## Amino acids in spent medium of the parental riboflavin-auxotrophic Saccharomyces cerevisiae S90 strain

Spent culture medium was collected from the yeast strain that started a coevolution experiment with Lactiplantibacillus plantarum. This yeast was engineered to need riboflavin by deleting RIB4 (lumazine synthase) and RIB5 (riboflavin synthase), so in co-culture it depends on the bacterium for the vitamin. A small panel of amino acids was measured by HILIC LC-MS in negative ion mode.

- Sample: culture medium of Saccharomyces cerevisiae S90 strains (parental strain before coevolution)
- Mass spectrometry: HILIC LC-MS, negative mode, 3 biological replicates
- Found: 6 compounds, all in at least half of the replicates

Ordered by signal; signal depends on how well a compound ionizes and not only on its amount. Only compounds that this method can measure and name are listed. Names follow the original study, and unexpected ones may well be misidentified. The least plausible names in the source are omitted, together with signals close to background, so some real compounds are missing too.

1. Glutamine
2. Threonine
3. Glutamic acid
4. Aspartic acid
5. Alanine
6. Serine

Glutamine gives by far the strongest signal of the six amino acids measured, and serine the weakest. Spent medium holds what remains of the supplied nutrients as well as anything the yeast secretes. Signal intensities of different compounds are not strictly comparable in LC-MS.